**Polar metabolites in uninfected ICR mouse brain, negative-ion LC-MS**

Whole brains were taken from uninfected ICR mice, the controls in a study of Coxsackievirus A6 infection. Each brain was rinsed in cold PBS to remove surface blood and snap-frozen. Metabolites were then extracted with cold methanol–acetonitrile and profiled by untargeted reverse-phase LC-MS in negative ion mode.

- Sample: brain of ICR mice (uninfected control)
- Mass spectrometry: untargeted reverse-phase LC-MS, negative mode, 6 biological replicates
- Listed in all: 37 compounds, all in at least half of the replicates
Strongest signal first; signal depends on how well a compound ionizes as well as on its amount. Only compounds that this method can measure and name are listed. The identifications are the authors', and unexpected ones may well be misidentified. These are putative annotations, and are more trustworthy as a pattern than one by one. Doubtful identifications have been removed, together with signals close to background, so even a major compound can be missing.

| Rank | Name |
| --- | --- |
| 1 | Phosphate |
| 2 | Pyrophosphate |
| 3 | Inosine |
| 4 | Aspartic acid |
| 5 | Glycerol 2-phosphate |
| 6 | Threonic acid |
| 7 | Fumaric acid |
| 8 | Phosphoethanolamine |
| 9 | IMP |
| 10 | Succinic acid |
| 11 | Creatine |
| 12 | myo-Inositol |
| 13 | ADP |
| 14 | Fructose 1,6-bisphosphate |
| 15 | Homocarnosine |
| 16 | Glyceric acid |
| 17 | Carnosine |
| 18 | Serine |
| 19 | Phenylalanine |
| 20 | Nicotinic acid |
| 21 | 2-Phosphoglyceric acid or 3-Phosphoglyceric acid |
| 22 | UMP |
| 23 | GTP |
| 24 | Pyroglutamic acid |
| 25 | Arachidonic acid |
| 26 | 3-Hydroxy-3-methylglutaric acid |
| 27 | N-Acetylglutamic acid |
| 28 | Uric acid |
| 29 | Adenine |
| 30 | Adenylosuccinic acid |
| 31 | Thymine |
| 32 | Allantoin |
| 33 | 4-Pyridoxic acid |
| 34 | Ribose |
| 35 | Myristic acid |
| 36 | S-Adenosylhomocysteine |
| 37 | N-Acetylhistidine |

Phosphate, pyrophosphate, inosine and aspartate lead the list, with glycerol 2-phosphate, organic acids and IMP close behind. The list also includes homocarnosine, a GABA–histidine dipeptide that is characteristic of brain. High inosine and IMP can partly reflect ATP breakdown between dissection and freezing.